TG 18:2_36:0

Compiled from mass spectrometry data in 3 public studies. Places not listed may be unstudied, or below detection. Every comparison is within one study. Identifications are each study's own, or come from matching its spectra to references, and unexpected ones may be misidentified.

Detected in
- blood serum (Homo sapiens) — 1 study
- blood plasma (Homo sapiens) — 1 study
- EO771 cells (Mus musculus) — 1 study

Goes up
- acute COVID-19 (at hospital admission) vs healthy controls [EDTA blood plasma of adults]: 1.7-fold (n=28)
- 6 months after COVID-19 hospitalization vs healthy controls [EDTA blood plasma of adults]: 1.6-fold (n=28)

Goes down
- palmitoleic acid (5 µM, 2 days) vs DMSO [mouse EO771 breast cancer cells]: 3.7-fold (n=3)